== Metabolites in Saccharomyces cerevisiae 8 h after re-feeding from prolonged stationary phase with analog-sensitive PKA inhibited ==

Yeast carrying analog-sensitive alleles of the PKA catalytic subunits spent six days in stationary phase, with or without a bulky ATP-analogue inhibitor that selectively blocks the engineered kinase, and were sampled eight hours after transfer to fresh medium. PKA signals nutrient availability, and the study ties its activity during starvation to the timing of regrowth. Polar metabolites were extracted from whole cells collected on filters.

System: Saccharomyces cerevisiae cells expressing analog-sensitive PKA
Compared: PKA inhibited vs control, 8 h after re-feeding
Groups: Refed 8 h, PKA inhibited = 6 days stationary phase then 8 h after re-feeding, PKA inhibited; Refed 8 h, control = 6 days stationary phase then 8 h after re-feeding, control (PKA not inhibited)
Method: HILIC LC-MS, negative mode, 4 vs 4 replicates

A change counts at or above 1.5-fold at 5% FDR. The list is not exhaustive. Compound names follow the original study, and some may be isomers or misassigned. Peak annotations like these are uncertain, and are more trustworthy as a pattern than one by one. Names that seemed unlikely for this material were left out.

Of 61 compounds compared, none was higher and 1 lower in “Refed 8 h, PKA inhibited” than in “Refed 8 h, control”.

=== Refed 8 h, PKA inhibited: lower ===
Tyrosol; 3.7-fold, 4/4 agree, q=0.004

Tyrosol is an aromatic alcohol made from tyrosine through the Ehrlich pathway. It is lower in PKA-inhibited cells eight hours after re-feeding.